== Metabolites in ripe Corvina grape berries (Vitis vinifera) from a Verona-area vineyard, 2006 vintage ==

Berries of the red wine grape Vitis vinifera cv. Corvina, clone 48, were picked at full ripeness in one vineyard near Verona, Italy, and frozen at once in liquid nitrogen. The powdered berries were extracted in acidified methanol and analysed by reversed-phase liquid chromatography with electrospray ion-trap mass spectrometry, switching between positive and negative ion modes. Compounds were identified from their masses, fragmentation patterns and retention times against standards and earlier grape work.

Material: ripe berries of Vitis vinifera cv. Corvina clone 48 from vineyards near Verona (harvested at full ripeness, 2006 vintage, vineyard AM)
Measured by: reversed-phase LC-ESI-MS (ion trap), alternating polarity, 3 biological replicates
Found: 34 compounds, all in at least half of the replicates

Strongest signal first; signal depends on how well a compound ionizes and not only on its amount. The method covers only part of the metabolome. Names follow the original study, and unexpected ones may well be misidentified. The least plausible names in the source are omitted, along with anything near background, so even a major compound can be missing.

1. Malvidin 3-glucoside
2. Peonidin 3-glucoside
3. Isoquercitrin
4. Caftaric acid
5. Quercetin glucuronide
6. Delphinidin 3-glucoside
7. Cyanidin 3-glucoside
8. Myricetin hexoside
9. Peonidin 3-(6''-coumaroyl)glucoside (tentative)
10. Kaempferol hexoside
11. Coutaric acid
12. Hydroxytyrosol hexoside
13. Citric acid
14. Tartaric acid
15. Proanthocyanidin dimer
16. Tryptophan N-glucoside
17. Caffeoyl-hexose-pentose
18. Oxidized resveratrol dimer
19. Malic acid
20. Hexose
21. Gluconic acid
22. Procyanidin dimer gallate
23. Coumaroyl hexoside
24. Proanthocyanidin trimer
25. Apigenin glucoside or Naringenin glucoside
26. epsilon-Viniferin
27. Glutathione
28. Delphinidin 3-(6''-acetylglucoside)
29. Procyanidin tetramer
30. Cyanidin 3-(6''-acetylglucoside)
31. Resveratrol dimer hexoside
32. Myricetin glucuronide
33. Resveratrol tetramer
34. Resveratrol trimer

Malvidin 3-glucoside and peonidin 3-glucoside lead the list, and the delphinidin and cyanidin forms also rank among the top seven, as expected for a red cultivar whose skins accumulate these pigments during ripening. Flavonol glycosides such as isoquercitrin and quercetin glucuronide, and the hydroxycinnamoyl tartaric esters caftaric and coutaric acid, also rank high. Stilbenes, including resveratrol oligomers and epsilon-viniferin, are detected only at low signal.